# Metabolites identified in vaginal secretions of HPV-positive women with cervical squamous intraepithelial lesions (HILIC, positive ion mode)

Vaginal fornix secretions from HPV-positive women with low-grade or high-grade squamous intraepithelial lesions, which can progress to cervical cancer, were collected into cold methanol. The extracts were profiled by untargeted hydrophilic-interaction LC-MS/MS in positive ion mode. The study asks how the vaginal microbiota relates to the local environment during precancerous progression. All women are pooled here, and the page lists identified compound names without amounts.

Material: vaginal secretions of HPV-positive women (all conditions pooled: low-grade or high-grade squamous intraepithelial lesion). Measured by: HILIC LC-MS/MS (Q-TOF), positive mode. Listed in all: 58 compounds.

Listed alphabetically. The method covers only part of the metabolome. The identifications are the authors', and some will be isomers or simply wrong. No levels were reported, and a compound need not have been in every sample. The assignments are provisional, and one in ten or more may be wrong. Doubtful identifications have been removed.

- 1-Methyladenosine
- 1-Methylnicotinamide
- 5'-Methylthioadenosine
- 5-Aminopentanoic acid
- Adenine
- Adenosine
- ADMA
- AMP
- Arginine
- Asparagine
- Aspartic acid
- Betaine
- CAR 16:0
- CAR 2:0
- Carnitine
- Citrulline
- CMP
- Cysteine
- Dimethylglycine
- Glutamine
- Glutathione
- Glycerol 3-phosphate
- Glycerophosphocholine
- GMP
- Guanosine
- Histidine
- Hydroxyproline
- Hypoxanthine
- Indolelactic acid
- Inosine
- Lysine
- Methionine
- N-Acetylneuraminic acid
- N6,N6,N6-Trimethyllysine
- N6-Acetyllysine
- Nicotinamide
- Nicotinic acid
- Ornithine
- Paraxanthine
- Phenylacetylglutamine
- Phenylalanine
- Pipecolic acid
- Proline
- S-Adenosylhomocysteine
- S-Adenosylmethionine
- Serine
- Spermidine
- Theophylline
- Threonine
- Tryptophan
- Tyramine
- Tyrosine
- UMP
- Uric acid
- Uridine
- Valine
- Xanthine
- Xanthosine

Amino acids, nucleosides, carnitine and acylcarnitines, methyl donors such as S-adenosylmethionine and betaine, and the polyamine spermidine make up most of the list. Tyramine and 5-aminopentanoic acid can arise from bacterial breakdown of amino acids. Paraxanthine and theophylline are caffeine metabolites and reflect diet.